Metabolites in developing rice grains from inferior spikelets at 15 days after flowering, ambient field conditions

Rice panicles carry early-flowering superior spikelets, mostly on upper primary branches, and later, slower-filling inferior spikelets on lower secondary branches. Grains from inferior spikelets were collected from field plots at ambient temperature 15 days after flowering, dehulled on dry ice, ground, and profiled by untargeted liquid chromatography–mass spectrometry in negative ion mode.

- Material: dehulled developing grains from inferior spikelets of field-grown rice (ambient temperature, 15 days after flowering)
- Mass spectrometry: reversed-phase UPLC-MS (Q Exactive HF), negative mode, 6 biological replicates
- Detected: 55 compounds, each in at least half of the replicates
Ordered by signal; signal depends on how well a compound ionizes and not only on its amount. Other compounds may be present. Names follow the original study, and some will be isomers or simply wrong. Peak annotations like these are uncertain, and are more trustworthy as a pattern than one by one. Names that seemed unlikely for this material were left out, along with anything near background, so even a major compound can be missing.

| rank | compound |
| --- | --- |
| 1 | Malic acid |
| 2 | LPG 16:0 |
| 3 | Citric acid |
| 4 | LPG 18:1 |
| 5 | 9,10-DiHOME |
| 6 | Fructose |
| 7 | Fructose 6-phosphate |
| 8 | Fumaric acid |
| 9 | Pantothenic acid |
| 10 | Salicylic acid |
| 11 | Uridine |
| 12 | LPI 18:3 |
| 13 | Aspartic acid |
| 14 | 12,13-DiHOME |
| 15 | Gluconic acid |
| 16 | LPI 16:0 |
| 17 | 9,12,13-Trihydroxy-15-octadecenoic acid |
| 18 | Succinic acid |
| 19 | LPE 18:3 |
| 20 | Raffinose |
| 21 | Guanosine |
| 22 | Histidine |
| 23 | Glucose 6-phosphate |
| 24 | Ketoleucine |
| 25 | 2-Oxobutanoic acid |
| 26 | 4-Hydroxycinnamic acid |
| 27 | LPE 18:0 |
| 28 | 2-Oxoglutaric acid |
| 29 | cis-Aconitic acid |
| 30 | Serine |
| 31 | 13-HODE |
| 32 | Glyceric acid |
| 33 | Isoschaftoside |
| 34 | Tyrosine |
| 35 | Nicotinic acid |
| 36 | Glycerol 3-phosphate |
| 37 | Threonine |
| 38 | Threonic acid |
| 39 | 12-Hydroxyjasmonic acid |
| 40 | N-Acetylglutamic acid |
| 41 | Quinic acid |
| 42 | Sedoheptulose 7-phosphate |
| 43 | Isovitexin |
| 44 | Glycerophosphoethanolamine |
| 45 | Syringic acid |
| 46 | Allantoin |
| 47 | 9,10-EpOME |
| 48 | Vanillic acid |
| 49 | 2'-Deoxymugineic acid |
| 50 | FMN |
| 51 | trans-Aconitic acid |
| 52 | 12-OPDA |
| 53 | 13-HOTrE |
| 54 | Jasmonic acid |
| 55 | Inosine |

Organic acids of the citric acid cycle (malic and citric acid) are among the strongest signals, together with lysophosphatidylglycerols (LPG 16:0 and 18:1), which derive from plastid membrane lipids. Sugar phosphates, oxylipins such as the DiHOMEs, and amino acids follow at lower intensity.